# Leaf metabolites of Amaranthus caudatus cultivar Coral Fountain

Leaves were taken from two-month-old greenhouse-grown plants of Coral Fountain, a grain amaranth cultivar of Amaranthus caudatus. The leaves were ground in liquid nitrogen, freeze-dried and profiled by untargeted liquid chromatography–tandem mass spectrometry against a library of authentic standards. Amaranth leaves are eaten as a vegetable, so their vitamins, amino acids and anti-nutritive compounds such as oxalate are of dietary interest.

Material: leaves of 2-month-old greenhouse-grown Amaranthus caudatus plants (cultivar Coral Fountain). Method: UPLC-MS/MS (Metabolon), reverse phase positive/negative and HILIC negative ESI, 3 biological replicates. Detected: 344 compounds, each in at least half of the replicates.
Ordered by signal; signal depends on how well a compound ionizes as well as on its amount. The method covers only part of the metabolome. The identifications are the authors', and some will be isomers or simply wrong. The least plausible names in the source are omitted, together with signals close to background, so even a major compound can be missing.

| rank | molecule | seen in |
| --- | --- | --- |
| 1 | Betaine | 3/3 |
| 2 | Threonic acid | 3/3 |
| 3 | Glutamic acid | 3/3 |
| 4 | Trigonelline | 3/3 |
| 5 | Glyceric acid | 3/3 |
| 6 | Choline | 3/3 |
| 7 | Succinic acid | 3/3 |
| 8 | MGDG 18:3_18:3 (tentative) | 3/3 |
| 9 | Pheophytin a | 3/3 |
| 10 | Methyl phosphate | 3/3 |
| 11 | Alanine | 3/3 |
| 12 | S-Methylmethionine | 3/3 |
| 13 | Sucrose | 3/3 |
| 14 | Sedoheptulose | 3/3 |
| 15 | N6,N6,N6-Trimethyllysine | 3/3 |
| 16 | Adenine | 3/3 |
| 17 | Aspartic acid | 3/3 |
| 18 | DGDG 18:3_18:3 | 3/3 |
| 19 | Tryptophan | 3/3 |
| 20 | GABA | 3/3 |
| 21 | Pheophorbide A | 3/3 |
| 22 | Isoleucine | 3/3 |
| 23 | alpha-Tocopherol | 3/3 |
| 24 | Erythronic acid (tentative) | 3/3 |
| 25 | PC 18:2_18:2 | 3/3 |
| 26 | MGDG 18:2_18:3 (tentative) | 3/3 |
| 27 | PC 16:0_18:2 | 3/3 |
| 28 | PC 16:0_18:1 | 3/3 |
| 29 | Phosphate | 3/3 |
| 30 | Carotene diol | 3/3 |
| 31 | DGDG 16:0_18:3 | 3/3 |
| 32 | Phenylalanine | 3/3 |
| 33 | Quinic acid | 3/3 |
| 34 | Glutamine | 3/3 |
| 35 | Feruloylquinic acid | 3/3 |
| 36 | Glycerophosphocholine | 3/3 |
| 37 | 3-Methoxytyramine | 3/3 |
| 38 | Sulfate (tentative) | 3/3 |
| 39 | Citramalic acid | 3/3 |
| 40 | N-Acetylthreonine | 3/3 |
| 41 | Coumaroylquinic acid | 3/3 |
| 42 | PC 18:1_18:2 (tentative) | 3/3 |
| 43 | MGDG 16:0_18:3 (tentative) | 3/3 |
| 44 | MGDG 18:2_18:2 (tentative) | 3/3 |
| 45 | Leucine | 3/3 |
| 46 | Lysine | 3/3 |
| 47 | Malic acid | 3/3 |
| 48 | PC 18:2_18:3 (tentative) | 3/3 |
| 49 | Phosphocholine | 3/3 |
| 50 | Valine | 3/3 |
| 51 | Serine | 3/3 |
| 52 | Galactaric acid | 3/3 |
| 53 | Galactonic acid | 3/3 |
| 54 | Proline | 3/3 |
| 55 | gamma-Tocopherol or beta-Tocopherol | 3/3 |
| 56 | Threonine | 3/3 |
| 57 | Nicotinamide riboside | 3/3 |
| 58 | Glutathione | 3/3 |
| 59 | Ascorbic acid | 3/3 |
| 60 | Pipecolic acid | 3/3 |
| 61 | PG 16:1_18:3 (tentative) | 3/3 |
| 62 | Pentonic acid (tentative) | 3/3 |
| 63 | Asparagine | 3/3 |
| 64 | Gluconic acid | 3/3 |
| 65 | Oxalic acid | 3/3 |
| 66 | Glucose | 3/3 |
| 67 | Citric acid | 3/3 |
| 68 | PG 16:0_18:3 (tentative) | 3/3 |
| 69 | Glycerophosphoglycerol | 3/3 |
| 70 | PE 16:0_18:2 | 3/3 |
| 71 | PG 16:0_16:0 | 3/3 |
| 72 | Lyxonic acid | 3/3 |
| 73 | Methionine | 3/3 |
| 74 | Carboxyethyl-GABA | 3/3 |
| 75 | Pyridoxal | 3/3 |
| 76 | 4-Guanidinobutanoic acid | 3/3 |
| 77 | DGDG 16:0_18:2 (tentative) | 3/3 |
| 78 | Rutin | 3/3 |
| 79 | Histamine | 3/3 |
| 80 | DGDG 18:2_18:2 (tentative) | 3/3 |
| 81 | PC 18:3_18:3 (tentative) | 3/3 |
| 82 | Isocitric acid | 3/3 |
| 83 | 3-Deoxy-D-manno-octulosonic acid | 3/3 |
| 84 | Arginine | 3/3 |
| 85 | MGDG 16:0_18:2 (tentative) | 3/3 |
| 86 | PG 16:0_18:2 | 3/3 |
| 87 | Galactosylglycerol | 3/3 |
| 88 | 2,3-Dihydroxy-2-methylbutanoic acid | 3/3 |
| 89 | DG 18:2_18:3 (tentative) | 3/3 |
| 90 | Methionine sulfoxide | 3/3 |
| 91 | Uridine | 3/3 |
| 92 | PE 18:2_18:2 (tentative) | 3/3 |
| 93 | 2-Oxoglutaric acid | 3/3 |
| 94 | Hydroxypyruvic acid | 3/3 |
| 95 | DG 18:2_18:2 (tentative) | 3/3 |
| 96 | DG 16:0_18:3 (tentative) | 3/3 |
| 97 | Arabonic acid or Xylonic acid | 3/3 |
| 98 | PG 16:0_18:1 | 3/3 |
| 99 | DGDG 18:2_18:3 (tentative) | 3/3 |
| 100 | MGMG 18:3 (tentative) | 3/3 |
| 101 | Adenosine | 3/3 |
| 102 | Gulonic acid (tentative) | 3/3 |
| 103 | Nicotinic acid riboside | 3/3 |
| 104 | PC 18:0_18:1 | 3/3 |
| 105 | myo-Inositol | 3/3 |
| 106 | Kynurenic acid | 3/3 |
| 107 | Fructose | 3/3 |
| 108 | Tyramine | 3/3 |
| 109 | PE 16:0_18:1 | 3/3 |
| 110 | Allantoin | 3/3 |
| 111 | Glycerophosphoinositol (tentative) | 3/3 |
| 112 | Citraconic acid or Glutaconic acid | 3/3 |
| 113 | Nicotinamide | 3/3 |
| 114 | PI 16:0_18:3 (tentative) | 3/3 |
| 115 | 2-Isopropylmalic acid | 3/3 |
| 116 | PE 18:2_18:3 (tentative) | 3/3 |
| 117 | 4-Pyridoxic acid | 3/3 |
| 118 | PI 16:0_18:2 | 3/3 |
| 119 | Pyruvic acid | 3/3 |
| 120 | 3-Methylhistidine | 3/3 |
| 121 | PS 16:0_18:1 | 3/3 |
| 122 | 3-Hydroxy-3-methylglutaric acid | 3/3 |
| 123 | FA 12:1;DC (tentative) | 3/3 |
| 124 | Cytidine | 3/3 |
| 125 | Saccharopine | 3/3 |
| 126 | Ribose | 3/3 |
| 127 | Pyridoxamine | 3/3 |
| 128 | Ribonic acid | 3/3 |
| 129 | Fumaric acid | 3/3 |
| 130 | Malonic acid | 3/3 |
| 131 | Nicotianamine | 3/3 |
| 132 | Guanine | 3/3 |
| 133 | Salicylate glucoside | 3/3 |
| 134 | N-Acetylputrescine | 3/3 |
| 135 | Dehydrophytosphingosine (tentative) | 3/3 |
| 136 | Stachyose | 3/3 |
| 137 | Tartronic acid | 3/3 |
| 138 | 3-Hydroxypropionic acid | 3/3 |
| 139 | Methyl glucopyranoside | 3/3 |
| 140 | Dehydroascorbic acid | 3/3 |
| 141 | FA 18:3 | 3/3 |
| 142 | DG 16:0_18:2 (tentative) | 3/3 |
| 143 | PA 18:2_18:3 (tentative) | 3/3 |
| 144 | Digalactosylglycerol (tentative) | 3/3 |
| 145 | 5'-Methylthioadenosine | 3/3 |
| 146 | Shikimic acid | 3/3 |
| 147 | PA 16:0_18:3 (tentative) | 3/3 |
| 148 | PI 16:0_18:1 (tentative) | 3/3 |
| 149 | Pyroglutamic acid | 3/3 |
| 150 | Glucuronic acid | 3/3 |
| 151 | Glycine | 3/3 |
| 152 | LPG 16:0 (tentative) | 3/3 |
| 153 | Dimethylethanolamine | 3/3 |
| 154 | Glucaric acid | 2/3 |
| 155 | MGDG 16:3_18:3 | 3/3 |
| 156 | delta-Tocopherol | 3/3 |
| 157 | PA 18:3_18:3 (tentative) | 3/3 |
| 158 | 2,4-Dihydroxybutanoic acid | 3/3 |
| 159 | Guanosine | 3/3 |
| 160 | N6,N6-Dimethyllysine | 3/3 |
| 161 | N-Acetylhistamine | 3/3 |
| 162 | Histidine | 3/3 |
| 163 | N-Acetylglutamic acid | 3/3 |
| 164 | 2-Amino-4-cyanobutanoic acid | 3/3 |
| 165 | Aconitic acid | 3/3 |
| 166 | PC 38:2 (tentative) | 3/3 |
| 167 | Kynurenine | 3/3 |
| 168 | N-Acetylglucosamine or N-Acetylgalactosamine | 2/3 |
| 169 | Methylsuccinic acid | 3/3 |
| 170 | Glutathione disulfide | 3/3 |
| 171 | Riboflavin | 3/3 |
| 172 | beta-Alanine | 3/3 |
| 173 | N-Acetylproline | 3/3 |
| 174 | Glycerol | 3/3 |
| 175 | Xanthine | 3/3 |
| 176 | LPC 18:2 (tentative) | 3/3 |
| 177 | Pantothenic acid | 3/3 |
| 178 | LPC 18:1 (tentative) | 3/3 |
| 179 | gamma-Glu-Cys | 3/3 |
| 180 | Ferulic acid | 3/3 |
| 181 | Gentisic acid 5-glucoside | 3/3 |
| 182 | Citrulline | 3/3 |
| 183 | Nicotinic acid | 3/3 |
| 184 | 2,3-Dihydroxybutyric acid | 3/3 |
| 185 | 5-Methylthioribose (tentative) | 3/3 |
| 186 | LPC 16:0 | 3/3 |
| 187 | N-Carbamoylputrescine | 3/3 |
| 188 | Gly-Pro | 3/3 |
| 189 | Ornithine | 3/3 |
| 190 | DGMG 18:3 (tentative) | 3/3 |
| 191 | Glycerophosphoethanolamine | 3/3 |
| 192 | Cytosine | 3/3 |
| 193 | 4-Acetamidobutanoic acid | 3/3 |
| 194 | 2-Methylcitric acid or Homocitric acid | 3/3 |
| 195 | 2,3-Dihydroxyisovaleric acid | 3/3 |
| 196 | N-Methylproline | 3/3 |
| 197 | 1-Methyladenine | 3/3 |
| 198 | N-Acetylarginine | 3/3 |
| 199 | Imidazoleacetic acid | 3/3 |
| 200 | Galactinol | 3/3 |
| 201 | Cysteine | 3/3 |
| 202 | Tyrosine | 3/3 |
| 203 | Stachydrine | 3/3 |
| 204 | Salicylic acid | 3/3 |
| 205 | Homoserine | 3/3 |
| 206 | gamma-Glu-Ala | 3/3 |
| 207 | 5'-Deoxy-5'-(methylsulfinyl)adenosine | 3/3 |
| 208 | 2-Oxoarginine (tentative) | 3/3 |
| 209 | Imidazolelactic acid | 3/3 |
| 210 | Ribulose or Xylulose | 3/3 |
| 211 | Ketoleucine | 3/3 |
| 212 | Maltose | 3/3 |
| 213 | S-Adenosylmethionine | 3/3 |
| 214 | Uric acid | 3/3 |
| 215 | Arabitol or Xylitol | 3/3 |
| 216 | 1-Methylhistidine | 3/3 |
| 217 | Glycolic acid | 3/3 |
| 218 | N-Acetylaspartic acid | 3/3 |
| 219 | gamma-Glu-Val | 3/3 |
| 220 | Glycerophosphoserine (tentative) | 3/3 |
| 221 | beta-Cryptoxanthin | 3/3 |
| 222 | 3-Methyl-2-oxovaleric acid | 3/3 |
| 223 | Phenethylamine | 3/3 |
| 224 | LPE 18:2 (tentative) | 3/3 |
| 225 | Phytosphingosine | 3/3 |
| 226 | LPC 18:2 | 3/3 |
| 227 | 13-HODE or 9-HODE | 3/3 |
| 228 | 3-Phosphoglyceric acid | 3/3 |
| 229 | Glutaric acid | 3/3 |
| 230 | PC 16:1_18:3 (tentative) | 3/3 |
| 231 | LPE 16:0 | 3/3 |
| 232 | N-Acetylserine | 3/3 |
| 233 | DG 34:3 (tentative) | 3/3 |
| 234 | 3-Methyl-2-oxobutanoic acid | 3/3 |
| 235 | N1-Acetylspermidine or N8-Acetylspermidine | 3/3 |
| 236 | Maleic acid | 3/3 |
| 237 | Allantoic acid | 3/3 |
| 238 | Heptadecanoic acid | 3/3 |
| 239 | 4-Hydroxybutyric acid | 3/3 |
| 240 | Glycerol 3-phosphate | 3/3 |
| 241 | Ribitol | 3/3 |
| 242 | N-Acetylhistidine | 3/3 |
| 243 | Phenylpyruvic acid | 3/3 |
| 244 | Pro-Ala | 3/3 |
| 245 | N6-Carbamoylthreonyladenosine | 3/3 |
| 246 | Orotic acid | 3/3 |
| 247 | Fructoselysine | 3/3 |
| 248 | N6-Methyllysine | 3/3 |
| 249 | Hypoxanthine | 3/3 |
| 250 | NMN | 3/3 |
| 251 | Cysteine-glutathione disulfide | 3/3 |
| 252 | gamma-Glu-His | 3/3 |
| 253 | 4-Hydroxycinnamic acid | 3/3 |
| 254 | SQMG 18:3 (tentative) | 3/3 |
| 255 | 3-Dehydroshikimic acid | 3/3 |
| 256 | 1-Methyl-4-imidazoleacetic acid | 3/3 |
| 257 | 3-Hydroxybenzoic acid | 3/3 |
| 258 | 4-Hydroxyphenylpyruvic acid | 3/3 |
| 259 | Maltitol or Lactitol or Cellobiitol or Palatinitol | 3/3 |
| 260 | 2-Aminoadipic acid | 3/3 |
| 261 | Pentadecanoic acid | 3/3 |
| 262 | Tartaric acid | 3/3 |
| 263 | PC 16:0_18:2;O (tentative) | 3/3 |
| 264 | Adenosine 2'-phosphate | 3/3 |
| 265 | Pi-Methylimidazoleacetic acid | 3/3 |
| 266 | Pro-Pro | 3/3 |
| 267 | Kaempferol 3-O-glucoside or Kaempferol 3-O-galactoside | 3/3 |
| 268 | Inosine | 3/3 |
| 269 | 3-Ureidopropionic acid | 3/3 |
| 270 | Caffeic acid | 3/3 |
| 271 | N-Acetylglucosaminylasparagine | 3/3 |
| 272 | Xanthosine | 3/3 |
| 273 | Stigmasterol | 3/3 |
| 274 | Phosphoethanolamine | 3/3 |
| 275 | S-Methylglutathione | 2/3 |
| 276 | LPG 18:3 (tentative) | 3/3 |
| 277 | Deoxyadenosine | 3/3 |
| 278 | N6-Acetyllysine | 3/3 |
| 279 | 2-Hydroxyglutaric acid | 3/3 |
| 280 | Vanillin | 3/3 |
| 281 | Anthranilic acid | 3/3 |
| 282 | 7-Methylguanine | 3/3 |
| 283 | Gentisic acid | 3/3 |
| 284 | Dihydroorotic acid | 3/3 |
| 285 | 3-(3-Amino-3-carboxypropyl)uridine (tentative) | 3/3 |
| 286 | LPC 18:3 (tentative) | 2/3 |
| 287 | FA 20:1;DC (tentative) | 3/3 |
| 288 | DG 16:0_18:1 (tentative) | 3/3 |
| 289 | 3-Aminoisobutyric acid | 2/3 |
| 290 | FMN | 3/3 |
| 291 | Quinolinic acid | 3/3 |
| 292 | Leu-Gly | 3/3 |
| 293 | LPE 18:1 | 3/3 |
| 294 | LPC 18:0 | 3/3 |
| 295 | Pyridoxamine 5'-phosphate | 3/3 |
| 296 | Pro-Gly | 2/3 |
| 297 | MGMG 18:2 (tentative) | 3/3 |
| 298 | gamma-Glu-Ile (tentative) | 3/3 |
| 299 | N-Acetylmethionine sulfoxide | 3/3 |
| 300 | UMP | 3/3 |
| 301 | Methionine sulfone | 3/3 |
| 302 | Gly-Val | 3/3 |
| 303 | DGDG 16:3_18:3 | 3/3 |
| 304 | NAD+ | 3/3 |
| 305 | N-Acetyltyrosine | 3/3 |
| 306 | LPE 18:3 (tentative) | 3/3 |
| 307 | Azelaic acid | 3/3 |
| 308 | Octadecenedioic acid | 3/3 |
| 309 | N5-Acetylornithine | 3/3 |
| 310 | S-Adenosylhomocysteine | 3/3 |
| 311 | LPG 18:2 (tentative) | 3/3 |
| 312 | N-Formylanthranilic acid | 3/3 |
| 313 | Sedoheptulose 7-phosphate | 3/3 |
| 314 | 3-Hydroxycinnamic acid | 3/3 |
| 315 | 2'-O-Methylcytidine | 3/3 |
| 316 | N-Acetylglutamine | 3/3 |
| 317 | 1,5-Anhydroglucitol | 2/3 |
| 318 | N-Monomethylarginine | 2/3 |
| 319 | Indole-3-carboxaldehyde | 3/3 |
| 320 | N-Acetylisoleucine | 3/3 |
| 321 | Cysteinesulfinic acid | 3/3 |
| 322 | Thioproline | 3/3 |
| 323 | Cytidine 2',3'-cyclic phosphate | 3/3 |
| 324 | Oleoyl ethanolamide | 3/3 |
| 325 | gamma-Glu-Glu | 3/3 |
| 326 | N-Acetylmethionine | 3/3 |
| 327 | N-Acetylleucine | 3/3 |
| 328 | N-Acetylphenylalanine | 3/3 |
| 329 | Ethanolamine | 3/3 |
| 330 | LPI 16:0 | 3/3 |
| 331 | N6-Methyladenosine | 3/3 |
| 332 | Thymidine | 3/3 |
| 333 | Oxindole-3-acetic acid | 3/3 |
| 334 | Vanillic acid | 2/3 |
| 335 | Pseudouridine | 3/3 |
| 336 | LPI 18:3 (tentative) | 2/3 |
| 337 | Jasmonic acid | 2/3 |
| 338 | 3-Amino-2-piperidone | 2/3 |
| 339 | Asp-Asp | 3/3 |
| 340 | Spermidine | 3/3 |
| 341 | S-Methylcysteine | 2/3 |
| 342 | Phe-Ala | 3/3 |
| 343 | Phosphoenolpyruvic acid | 3/3 |
| 344 | Phe-Gly | 2/3 |

Glycine betaine heads the list, consistent with the Amaranthaceae being known betaine accumulators. Chloroplast lipids are prominent, chiefly galactolipids (MGDG and DGDG) carrying 18:3 chains, alongside pheophytin a, pheophorbide A and alpha-tocopherol. Signal intensities in untargeted mass spectrometry depend on how well each compound ionizes, so ranks between unrelated compounds are only a rough guide to amount.